Metabolites identified in alfalfa (Medicago sativa) leaves by untargeted LC-MS/MS in negative ion mode

Leaves were collected from alfalfa plants grown under control conditions, saline-alkali stress, cold stress, or saline-alkali pretreatment followed by cold, and were profiled by untargeted liquid chromatography–mass spectrometry in negative ion mode. The study asks how prior saline-alkali exposure helps alfalfa tolerate later cold, a cross-adaptation linked to accumulation of the stress hormone abscisic acid. This page lists the compounds named across all conditions together, without amounts.

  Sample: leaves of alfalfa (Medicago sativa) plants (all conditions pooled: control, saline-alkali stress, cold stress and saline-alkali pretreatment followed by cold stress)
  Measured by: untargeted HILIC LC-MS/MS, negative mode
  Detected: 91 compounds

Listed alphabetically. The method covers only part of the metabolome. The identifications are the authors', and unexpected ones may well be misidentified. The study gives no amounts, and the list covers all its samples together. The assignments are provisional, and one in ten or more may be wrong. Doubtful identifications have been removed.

  13-HOTrE
  2-Hydroxy-3-methylbutyric acid
  2-Hydroxyisocaproic acid
  2-Isopropylmalic acid
  4-Hydroxycinnamic acid
  7,4'-Dihydroxyflavone
  9,12,13-Trihydroxy-10,15-octadecadienoic acid
  9-HODE
  9-HOTrE
  Abscisic acid
  Adenosine
  Ala-Leu
  Ala-Phe
  Ala-Val
  Allantoic acid
  Anthranilic acid
  Apigenin 7-glucuronide
  Asparagine
  Azelaic acid
  Calycosin
  cis-Aconitic acid
  Citramalic acid
  Citric acid
  Coumaroyl hexoside
  Cytidine
  Echinocystic acid
  FA 18:1;O3
  FA 18:3;O3
  Ferulic acid
  Formononetin
  Gluconic acid
  Glucose
  Glutamic acid
  Glutamine
  Guanosine
  Histidine
  Hypoxanthine
  Indole-3-acetic acid
  Isoleucine
  Jasmonic acid
  Linoleic acid
  LPC 16:0
  LPC 18:1
  LPC 18:2
  LPC 18:3
  LPE 16:0
  LPE 18:1
  LPE 18:2
  Luteolin
  Malic acid
  Malonic acid
  Medicagenic acid
  Medicagenic acid + O-HexA, O-Pen-dHex-Pen
  Medicagenic acid glucuronide
  Medicagenic acid hexoside
  Medicarpin
  MGMG 18:2
  MGMG 18:3
  Naringenin
  Nicotinic acid
  Oleic acid
  Palmitic acid
  Pantothenic acid
  PE 34:2
  PE 36:3
  PE 36:4
  PG 32:1
  PG 34:1
  PG 34:2
  PG 34:3
  Phenylalanine
  Pinitol
  Pipecolic acid
  Protocatechuic acid
  Pseudouridine
  Pyroglutamic acid
  Raffinose
  Riboflavin
  S-Adenosylhomocysteine
  Serine
  Soyasapogenol B + dHex + Hex + HexA + malonyl
  Soyasaponin Ba
  Soyasaponin I
  Succinic acid
  Threonic acid
  Tricin 7-diglucuronoside
  Tryptophan
  Tyrosine
  Uridine
  Xanthine
  Xanthosine

Several compounds typical of Medicago and other legumes were detected, including triterpenoid saponins and their aglycones (medicagenic acid and its conjugates, soyasaponins), isoflavonoids such as formononetin and the phytoalexin medicarpin, and the cyclitol pinitol. Plant hormones also appear, among them abscisic acid, jasmonic acid and indole-3-acetic acid, alongside chloroplast membrane lipid fragments (MGMG, PG species) and oxidized C18 fatty acids. Detection here says nothing about relative levels between the stress treatments.